**Positive-ion LC-MS lipid profile of blue mussel (Mytilus edulis complex) ovary**

Ovaries of adult blue mussels from a Scottish farmed population were sampled from wild and indoor-conditioned animals. The population is mainly M. edulis and hybrids with M. galloprovincialis. Indoor conditioning was at constant 8 °C or on a ramp to 16 °C. A mantle lobe, where the mussel gonad develops, was taken, and total lipid was analysed by reversed-phase LC-MS in positive-ion mode, which favours neutral lipids such as triacylglycerols. Oocytes store yolk lipid mainly as triacylglycerols for the embryo's first days.

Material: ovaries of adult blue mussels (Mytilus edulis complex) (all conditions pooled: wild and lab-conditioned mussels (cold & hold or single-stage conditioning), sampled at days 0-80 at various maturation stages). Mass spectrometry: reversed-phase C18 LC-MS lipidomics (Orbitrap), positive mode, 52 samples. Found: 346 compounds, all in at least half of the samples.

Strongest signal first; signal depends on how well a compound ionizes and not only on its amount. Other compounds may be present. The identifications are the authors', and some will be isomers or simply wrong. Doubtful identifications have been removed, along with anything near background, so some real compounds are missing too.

TG 54:6
TG 56:7
TG 52:6
TG 58:11
TG 56:6
TG 52:5
PC 36:5
TG 50:2
PC 38:6
TG 48:2
TG 58:7
TG 52:3
TG 48:1
TG 60:12
TG 54:3
TG 52:2
TG 58:8
TG 58:10
TG 50:3
TG 54:9
PC O-38:6 or PC P-38:5
TG 50:5
PC O-36:5
TG 52:7
TG 56:9
TG 60:8
TG 56:3
TG 55:7
TG 60:11
TG 50:1
TG 56:4
TG 62:16
TG 62:12
PE O-38:6
TG 58:6
PC 38:5
TG 57:7
PC O-38:5
TG 46:1
TG 50:6
TG 60:15
CL 88:24
PC 40:6
TG 58:4
PC 32:1
PC O-40:6
TG 53:6
TG 62:13
TG 59:11
TG 52:1
TG 60:7
TG 60:14
PC 40:7
TG 51:5
PC 34:1
TG 64:17
TG 53:3
TG 62:11
PC 36:2
PE O-40:7 or PE P-40:6
TG O-58:7
TG 57:8
TG 58:3
TG O-54:6
TG 49:1
TG O-60:11
TG 55:3
TG 56:2
TG O-56:6
TG 64:13
PC 36:4
TG 54:10
PC 37:5
TG 62:9
PE O-38:3 or PE P-38:2
TG 55:5
PC 34:4
PC 38:2
TG 62:15
PC O-39:6
PC O-36:4 or PC P-36:3
PC O-34:5
PC 42:7
TG 47:1
PC 34:3
PC 38:4
TG 48:0
TG 49:3
TG 60:5
TG O-60:8
TG 60:4
TG 64:9
PC O-38:2 or PC P-38:1
TG 61:12
TG O-58:8
TG 51:1
TG O-62:12
PC O-38:7 or PC P-38:6
TG 59:10
TG 57:4
PC O-40:7
PC O-36:6
PC O-37:6
TG 54:1
TG 61:8
TG O-58:10
PC 36:1
TG 64:12
PC O-38:4
TG 64:10
PI 40:6
PS O-40:3 or PS P-40:2
PC 35:5
PC 32:2
PE O-40:6
PC O-42:7 or PC P-42:6
TG O-62:8
PC 44:8
PE O-38:5
PC 40:5
TG 46:0
TG O-54:3
PI 40:5
TG 64:14
CAEP 36:3
PC O-36:2
TG 53:1
TG O-56:4
TG 53:8
TG 61:11
PC 42:11
TG 49:5
PC O-34:2
TG 66:14
TG O-56:5
TG 64:16
PC O-32:1 or PC P-32:0
PC O-40:3
PC O-34:4
TG 49:4
PC 42:8
TG 53:9
TG O-58:6
PC 32:0
PC 30:0
PC 30:1
PE O-38:2 or PE P-38:1
TG 46:3
TG 66:18
TG 56:12
PC O-36:1 or PC P-36:0
PC O-36:3 or PC P-36:2
TG 66:10
PC 42:6
PC O-34:1 or PC P-34:0
PS O-40:7 or PS P-40:6
PC O-32:0
TG 66:13
TG 51:7
TG O-52:2
TG O-58:9
PC 35:4
TG 44:1
TG 62:5
TG 61:13
Cer 34:3
PC 44:12
PC 35:2
PC O-40:2 or PC P-40:1
TG 59:4
TG 62:6
PE-Cer 36:3
PC O-30:0
PC 38:9
PE 40:3
TG O-55:6
PC 37:2
TG 47:0
TG 63:12
TG O-58:4
TG 50:0
PC 40:4
PC 31:1
TG 48:6
Cer 35:2
PC 39:7
PC 33:2
PE O-40:5
CAEP 34:1
TG 63:9
LPC 18:1
PE 36:5
TG 61:10
PC O-40:4 or PC P-40:3
TG 58:2
TG 59:5
TG O-56:8
PE 42:9
Cer 36:3
PC 42:10
TG O-62:9
PC O-42:6
CAEP 34:2
PE O-37:3 or PE P-37:2
LPC O-16:0
TG 66:11
TG O-62:11
TG 66:17
PE O-36:6
TG O-52:1
PC O-32:2 or PC P-32:1
Cer 34:2
PC 31:0
TG 64:15
PS O-40:6 or PS P-40:5
TG 46:4
PC O-39:2 or PC P-39:1
LPC 20:1
TG 63:13
TG O-58:5
TG 45:1
PE O-39:7 or PE P-39:6
TG 68:9
PC O-38:1 or PC P-38:0
TG 47:3
PS 40:6
TG 44:0
Cer 34:1
TG 57:12
TG 49:6
PC O-35:4
PE O-42:4
PC 32:3
LPC 18:0
TG 56:1
TG 66:12
PE O-39:3 or PE P-39:2
PS O-38:2 or PS P-38:1
TG 44:2
TG O-60:6
PC 33:0
TG 68:11
PS 38:5
TG O-55:5
PC 37:1
Cer 32:1
PE O-37:2 or PE P-37:1
PS O-38:6 or PS P-38:5
PC O-39:3
TG O-50:2
PS O-38:3 or PS P-38:2
TG 61:14
PC O-30:1
TG 55:11
TG 51:8
PC 32:4
TG 66:8
LPC 22:6
PI 42:7
TG 63:11
PE O-36:2
PE O-40:8 or PE P-40:7
TG 63:10
TG O-52:3
PC O-42:3
CAEP 36:2
PC 42:5
PC 38:1
PI 38:6
TG O-50:1
TG 55:1
PE 44:8
LPC 20:2
PC O-35:1
TG 64:6
TG 61:5
PI 38:4
PC O-32:3 or PC P-32:2
TG O-60:4
TG 66:15
LPC 17:0
TG 45:0
PC 28:0
PE O-36:5 or PE P-36:4
TG 47:4
PS 38:6
PE O-44:7
TG 66:16
PS O-40:4 or PS P-40:3
TG 64:5
LPC O-18:0
CAEP 33:1
PE O-44:8
Cer 35:1
TG 68:8
PC 44:9
PE O-42:5
PC 44:11
LPC 14:0
CAEP 35:1
TG O-62:7
TG 45:2
PC O-35:3
LPC 22:2
TG 53:10
PC 29:0
PE 40:7
TG 61:6
TG O-55:4
PE 39:6
TG 63:7
Cer 42:2
LPC 15:0
PC O-42:4
TG 66:7
LPC O-16:1
LPC O-14:0
PI 40:7
LPC O-18:1
TG 65:10
PE O-34:2
PE 37:5
PS 37:6
PI 40:4
LPC O-20:1 or LPC P-20:0
PS 40:7
PE 38:3
HexCer 39:2;O2
CAEP 33:2
PE 36:4
LPC 22:5
CL 82:19
PE 38:4
LPC 17:1
LPC 19:1
LPC 18:2
PE 36:2
PS 39:6
LPC 20:4
PE 40:9
PS 40:5
PE 42:7
PE 35:5
PS 42:7
PE 36:3
CL 88:20

Triacylglycerols dominate. They range from saturated and monounsaturated forms such as TG 48:1 to highly polyunsaturated ones such as TG 62:16 and TG 66:18. Ether-linked triradylglycerols (TG O-) also appear among the neutral lipids, alongside polyunsaturated PC 36:5 and 38:6.